## Metabolites of supragingival dental plaque from preschool children (Homo sapiens)

Supragingival plaque, the bacterial biofilm on tooth surfaces above the gumline, was collected with sterile toothpicks from the facial and buccal surfaces of the upper-left primary teeth. The children were aged 3 to 5, attended public preschools in North Carolina, and included some with and some without early childhood caries. Each sample was profiled by untargeted liquid chromatography–tandem mass spectrometry. Plaque holds compounds made by oral bacteria, compounds from the host such as saliva and gum fluid, and compounds from food.

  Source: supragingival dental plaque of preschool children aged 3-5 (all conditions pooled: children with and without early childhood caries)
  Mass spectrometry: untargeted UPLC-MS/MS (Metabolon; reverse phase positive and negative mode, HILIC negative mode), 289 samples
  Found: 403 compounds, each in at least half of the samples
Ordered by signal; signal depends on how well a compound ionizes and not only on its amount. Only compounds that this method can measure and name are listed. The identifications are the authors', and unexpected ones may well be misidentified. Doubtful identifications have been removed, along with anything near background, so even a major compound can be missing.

| rank | name |
| --- | --- |
| 1 | Glucose |
| 2 | Fructose |
| 3 | Choline |
| 4 | Betaine |
| 5 | Succinic acid |
| 6 | Maleic acid |
| 7 | Stearic acid |
| 8 | Palmitic acid |
| 9 | Glutamic acid |
| 10 | Proline |
| 11 | Deoxycarnitine |
| 12 | Citraconic acid or Glutaconic acid |
| 13 | Lactic acid |
| 14 | Glyceric acid |
| 15 | Erythronic acid (tentative) |
| 16 | Citrulline |
| 17 | Xylose |
| 18 | Malic acid |
| 19 | Ribulonic acid or Xylulonic acid or Lyxonic acid (tentative) |
| 20 | Mannitol or Sorbitol |
| 21 | Azelaic acid |
| 22 | Malonic acid |
| 23 | Alanine |
| 24 | Stachydrine |
| 25 | Aspartic acid |
| 26 | CAR 2:0 |
| 27 | 5-Aminopentanoic acid |
| 28 | Arabonic acid or Xylonic acid |
| 29 | Sucrose |
| 30 | 3-Hydroxyoctanoic acid |
| 31 | Nicotinic acid |
| 32 | Caproic acid |
| 33 | Vanillin |
| 34 | Suberic acid |
| 35 | Carnitine |
| 36 | Acetylcholine |
| 37 | Fumaric acid |
| 38 | 8-Hydroxyoctanoic acid |
| 39 | Trehalose |
| 40 | 2,3-Dihydroxyisovaleric acid |
| 41 | 2-Isopropylmalic acid |
| 42 | Stachyose |
| 43 | Hypoxanthine |
| 44 | Catechin |
| 45 | 4-Guanidinobutanoic acid |
| 46 | Threonic acid |
| 47 | MG 16:0 |
| 48 | Maltose |
| 49 | Arginine |
| 50 | 3-Hydroxy-3-methylglutaric acid |
| 51 | Adenosine |
| 52 | Phosphocholine |
| 53 | Oleic acid or Vaccenic acid |
| 54 | Raffinose |
| 55 | Methionine |
| 56 | Sulfate (tentative) |
| 57 | Arachidic acid |
| 58 | Creatine |
| 59 | Levulinic acid |
| 60 | 5-Aminovaleric acid betaine |
| 61 | Myristic acid |
| 62 | myo-Inositol |
| 63 | Glutamine |
| 64 | Valine |
| 65 | 2-Hydroxybutyric acid or 2-Hydroxyisobutyric acid |
| 66 | Phenylalanine |
| 67 | Orotic acid |
| 68 | Uridine |
| 69 | 2-Hydroxycaproic acid |
| 70 | 13-HODE or 9-HODE |
| 71 | Phosphate |
| 72 | Sarcosine |
| 73 | Leucine |
| 74 | Isoleucine |
| 75 | Serine |
| 76 | Linoleic acid |
| 77 | Methyl phosphate |
| 78 | 2,4-Dihydroxybutanoic acid |
| 79 | Adenine |
| 80 | Quinic acid |
| 81 | 3-Hydroxyhexanoic acid |
| 82 | Sedoheptulose |
| 83 | Pyruvic acid |
| 84 | Glycerophosphocholine |
| 85 | Citric acid |
| 86 | N-Acetylputrescine |
| 87 | Protocatechuic acid |
| 88 | Lysine |
| 89 | Threonine |
| 90 | Gluconic acid |
| 91 | Palmitoleic acid |
| 92 | Taurine |
| 93 | 2-Hydroxy-3-methylbutyric acid |
| 94 | Mannose |
| 95 | Formiminoglutamic acid |
| 96 | Methylsuccinic acid |
| 97 | Salicylic acid |
| 98 | Heptadecanoic acid |
| 99 | Pentadecanoic acid |
| 100 | Ribose |
| 101 | Nonanoic acid |
| 102 | N-Acetylserine |
| 103 | Vanillic acid |
| 104 | Sebacic acid |
| 105 | Syringic acid |
| 106 | gamma-Glu-Val |
| 107 | Ornithine |
| 108 | 4-Ureidobutyric acid |
| 109 | 2-Oxoglutaric acid |
| 110 | Heptanoic acid |
| 111 | Pipecolic acid |
| 112 | Lauric acid |
| 113 | Pyroglutamic acid |
| 114 | 3-Hydroxypropionic acid |
| 115 | Caprylic acid |
| 116 | Galactonic acid |
| 117 | Methionine sulfoxide |
| 118 | Nonadecanoic acid |
| 119 | Pimelic acid |
| 120 | Glycine |
| 121 | Ribonic acid |
| 122 | Oxalic acid |
| 123 | Capric acid |
| 124 | Ribulose or Xylulose |
| 125 | PC 16:0_18:1 |
| 126 | Uracil |
| 127 | 2-Hydroxyglutaric acid |
| 128 | N1,N8-Diacetylspermidine (tentative) |
| 129 | Urocanic acid |
| 130 | Desaminotyrosine |
| 131 | N-Acetylaspartic acid |
| 132 | Methyl glucopyranoside |
| 133 | LPI 16:0 (tentative) |
| 134 | Pentonic acid (tentative) |
| 135 | 2-Piperidone |
| 136 | Trigonelline |
| 137 | LPG 16:0 (tentative) |
| 138 | N-Acetylglucosamine or N-Acetylgalactosamine |
| 139 | Inosine |
| 140 | Glycerol |
| 141 | gamma-Glu-Met |
| 142 | MG 18:1 |
| 143 | 3-Methylglutaric acid or 2-Methylglutaric acid |
| 144 | Digalactosylglycerol (tentative) |
| 145 | 2,3-Dihydroxybutyric acid |
| 146 | Nicotinic acid riboside |
| 147 | Glutaric acid |
| 148 | Guanine |
| 149 | 3-Hydroxyhexadecanoic acid |
| 150 | 4-Hydroxybenzaldehyde |
| 151 | 3-Hydroxyvaleric acid |
| 152 | Deoxyadenosine |
| 153 | LPG 18:1 (tentative) |
| 154 | N2-Acetylornithine |
| 155 | N-Acetylglutamine |
| 156 | Guanosine |
| 157 | Adipic acid |
| 158 | N-Acetylglutamic acid |
| 159 | Pantothenic acid |
| 160 | 2-Hydroxypalmitic acid |
| 161 | N-Acetylarginine |
| 162 | 3-Hydroxysuberic acid |
| 163 | LPE 16:0 |
| 164 | Ethylmalonic acid |
| 165 | LPC 16:0 |
| 166 | gamma-Glu-Gln |
| 167 | Asparagine |
| 168 | 3-Hydroxyisovaleric acid |
| 169 | Cytidine |
| 170 | FA 20:1 |
| 171 | 3-Hydroxystearic acid |
| 172 | 2-Keto-3-deoxygluconic acid |
| 173 | gamma-Glu-Ile (tentative) |
| 174 | Xanthine |
| 175 | cis-Urocanic acid |
| 176 | 12,13-DiHOME |
| 177 | LPC 18:2 |
| 178 | Mannonic acid (tentative) |
| 179 | PG 16:0_18:1 |
| 180 | MG 18:2 |
| 181 | O-Acetylhomoserine |
| 182 | Valeric acid |
| 183 | DG 16:0_18:1 (tentative) |
| 184 | N-Acetylthreonine |
| 185 | Putrescine |
| 186 | AMP |
| 187 | 2-Pyrrolidinone |
| 188 | gamma-Glu-Leu |
| 189 | Ketoleucine |
| 190 | Tryptophan |
| 191 | N-Acetylcadaverine |
| 192 | Creatinine |
| 193 | Tyrosine |
| 194 | PC 16:0_18:2 |
| 195 | N-Acetylmethionine sulfoxide |
| 196 | DGMG 18:2 (tentative) |
| 197 | Trehalose 6-phosphate |
| 198 | 3-Hydroxysebacic acid |
| 199 | Glucose 6-phosphate |
| 200 | Nicotinamide |
| 201 | 3-Phosphoglyceric acid |
| 202 | DGMG 16:0 (tentative) |
| 203 | N-Acetylmuramic acid |
| 204 | N-Acetylalanine |
| 205 | 2-Hydroxyoctanoic acid |
| 206 | gamma-Glutamyl-2-aminobutyric acid |
| 207 | NAD+ |
| 208 | Arabitol or Xylitol |
| 209 | beta-Alanine |
| 210 | CAR 5:0 |
| 211 | Glycerol 3-phosphate |
| 212 | 2-Hydroxyoleic acid |
| 213 | 2-Hydroxydecanoic acid |
| 214 | Guanidoacetic acid |
| 215 | SM 34:1;O2 |
| 216 | Uric acid |
| 217 | 10-Hydroxystearic acid |
| 218 | gamma-Glu-Glu |
| 219 | 9,10-DiHOME |
| 220 | Epicatechin |
| 221 | gamma-Glu-Ala |
| 222 | Benzoic acid |
| 223 | 4-Acetamidobutanoic acid |
| 224 | FA 17:1 |
| 225 | N-Acetylneuraminic acid |
| 226 | Histidine |
| 227 | N5-Acetylornithine |
| 228 | PC P-16:0/18:1 (tentative) |
| 229 | PC 16:0_16:0 |
| 230 | N1,N12-Diacetylspermine |
| 231 | gamma-Glu-Ser |
| 232 | 4-Hydroxybutyric acid |
| 233 | FA 18:3 |
| 234 | Lactobacillic acid |
| 235 | 3-Hydroxybutyric acid |
| 236 | LPE 18:1 |
| 237 | LPI 18:2 (tentative) |
| 238 | PE 16:0_18:1 |
| 239 | Sedoheptulose 7-phosphate |
| 240 | Cholesterol |
| 241 | Diaminopimelic acid |
| 242 | Fucose |
| 243 | Gentisic acid |
| 244 | Hydroxyproline |
| 245 | 2-Hydroxystearic acid |
| 246 | Indole-3-carboxaldehyde |
| 247 | Aconitic acid |
| 248 | PC 18:0_18:1 |
| 249 | 2-Hydroxyisocaproic acid |
| 250 | PI 16:0_18:1 (tentative) |
| 251 | Glucuronic acid |
| 252 | Glycerophosphoinositol (tentative) |
| 253 | Glycerophosphoglycerol |
| 254 | Mevalonic acid |
| 255 | CAR 4:0 |
| 256 | 4-Methyl-5-thiazoleethanol |
| 257 | Homostachydrine (tentative) |
| 258 | Glycolic acid |
| 259 | Imidazolepropionic acid |
| 260 | 4-Hydroxybenzoic acid |
| 261 | 10-Hydroxydecanoic acid |
| 262 | MGDG 16:0_18:2 (tentative) |
| 263 | N-Methylproline |
| 264 | FA 10:1 |
| 265 | Pseudouridine |
| 266 | Thiamine |
| 267 | Dihydroorotic acid |
| 268 | PC 16:0_16:1 (tentative) |
| 269 | Thymidine |
| 270 | gamma-Glu-Thr |
| 271 | LacCer 18:1;O2/16:0 |
| 272 | MG 14:0 |
| 273 | 2-Hydroxybehenic acid |
| 274 | Pyroglutamine (tentative) |
| 275 | CAR 3:0 |
| 276 | Dimethylglycine |
| 277 | N-Acetylhistidine |
| 278 | 4-Hydroxyphenyllactic acid |
| 279 | alpha-Tocopherol |
| 280 | gamma-Glu-Phe |
| 281 | 2-Hydroxyadipic acid |
| 282 | PE 16:0_18:2 |
| 283 | Acetylglycine |
| 284 | Pyridoxamine |
| 285 | Fructoselysine |
| 286 | Phenyllactic acid |
| 287 | Glycerophosphoethanolamine |
| 288 | 3-Hydroxydodecanoic acid |
| 289 | Dodecanedioic acid |
| 290 | 2-Hydroxy-3-methylpentanoic acid |
| 291 | Phosphoenolpyruvic acid |
| 292 | 3-Methyl-2-oxobutanoic acid |
| 293 | Palmitoylethanolamide |
| 294 | 3-Hydroxydecanoic acid |
| 295 | Pyridoxal |
| 296 | 5'-Methylthioadenosine |
| 297 | LPG 18:0 |
| 298 | PC 18:1_18:2 (tentative) |
| 299 | LPI 18:1 |
| 300 | Cytosine |
| 301 | N6-Methyladenosine |
| 302 | 2-Methylcitric acid or Homocitric acid |
| 303 | FA 16:2 |
| 304 | Ribitol |
| 305 | Deoxyuridine |
| 306 | PE P-16:0/18:1 (tentative) |
| 307 | LPE 18:2 (tentative) |
| 308 | Argininosuccinic acid |
| 309 | LPE P-16:0 (tentative) |
| 310 | N-Acetylglucosamine 1-phosphate |
| 311 | PC 18:2_18:2 |
| 312 | Riboflavin |
| 313 | LPG 18:2 (tentative) |
| 314 | MG 16:1 (tentative) |
| 315 | 1-Kestose |
| 316 | Spermidine |
| 317 | N-Monomethylarginine |
| 318 | N6,N6,N6-Trimethyllysine |
| 319 | N1-Acetylspermidine or N8-Acetylspermidine |
| 320 | LPE 18:0 |
| 321 | 4-Hydroxycinnamic acid |
| 322 | N-Acetylcitrulline |
| 323 | UMP |
| 324 | gamma-Glu-Cit (tentative) |
| 325 | PC 14:0_16:0 |
| 326 | 4-Pyridoxic acid |
| 327 | LPI 18:0 |
| 328 | Xanthosine |
| 329 | Cer 18:1;O2/16:0 |
| 330 | DGDG 16:0_18:2 (tentative) |
| 331 | Arachidonic acid |
| 332 | GABA |
| 333 | 3-Amino-2-piperidone |
| 334 | 3-Methylglutaconic acid |
| 335 | CMP |
| 336 | PE 16:1_18:1 (tentative) |
| 337 | N6-Acetyllysine |
| 338 | Trimethylamine N-oxide |
| 339 | SM 18:0;O2/16:0 (tentative) |
| 340 | Nicotinic acid mononucleotide |
| 341 | Anserine |
| 342 | Phosphoserine |
| 343 | PC 18:0_20:4 |
| 344 | Homocitrulline |
| 345 | Thymine |
| 346 | LPE P-18:0 (tentative) |
| 347 | Cystathionine |
| 348 | 1-Methyladenosine |
| 349 | N-Acetylglucosaminylasparagine |
| 350 | Hydrocinnamic acid |
| 351 | Tricarballylic acid |
| 352 | ADP-ribose |
| 353 | UDP-N-acetylglucosamine or UDP-N-acetylgalactosamine |
| 354 | Hexanoylglycine |
| 355 | 6-Phosphogluconic acid |
| 356 | Tyrosol |
| 357 | NMN |
| 358 | Deoxyinosine |
| 359 | Alanyl-glutamyl-meso-diaminopimelic acid |
| 360 | LPC 18:1 |
| 361 | Deoxyguanosine |
| 362 | Coumaroylquinic acid |
| 363 | UDP |
| 364 | Hexadecanedioic acid |
| 365 | N1-Methyl-2-pyridone-5-carboxamide |
| 366 | N-Acetylglucosamine 6-phosphate |
| 367 | Dihydrouridine |
| 368 | LPC 16:0 (tentative) |
| 369 | Cadaverine |
| 370 | UDP-glucose |
| 371 | PC P-16:0/16:0 (tentative) |
| 372 | Cysteic acid |
| 373 | Carnosine |
| 374 | Naringenin |
| 375 | CDP-choline |
| 376 | Glutathione disulfide |
| 377 | FA 22:1 |
| 378 | N-Formylphenylalanine |
| 379 | Imidazolelactic acid |
| 380 | 1-Methyl-4-imidazoleacetic acid |
| 381 | Dihydroxyacetone phosphate |
| 382 | HexCer 18:1;O2/16:0 |
| 383 | Succinyladenosine |
| 384 | Imidazoleacetic acid |
| 385 | Indole-3-carboxylic acid |
| 386 | SM 18:1;O2/24:1 or SM 18:2;O2/24:0 (tentative) |
| 387 | Cer 18:0;O2/16:0 |
| 388 | gamma-Tocopherol or beta-Tocopherol |
| 389 | gamma-Glu-His |
| 390 | LPA 16:0 |
| 391 | N-Acetylphenylalanine |
| 392 | FMN |
| 393 | Acisoga |
| 394 | GMP |
| 395 | N1-Methyl-4-pyridone-3-carboxamide |
| 396 | 5-Methyluridine |
| 397 | N-Acetylasparagine |
| 398 | N-Acetyltyrosine |
| 399 | Sphinganine |
| 400 | FAD |
| 401 | CAR 18:2 (tentative) |
| 402 | His-Ala |
| 403 | 2'-O-Methyluridine |

Dietary sugars, glucose and fructose, lead the list, with choline and betaine close behind. Fermentation and central-metabolism acids such as succinic, lactic and malic acid also rank high, as expected of a sugar-fed bacterial biofilm. Plant and food compounds such as stachydrine, vanillin, stachyose and catechin show that part of the material comes from the diet rather than from the microbes or the host.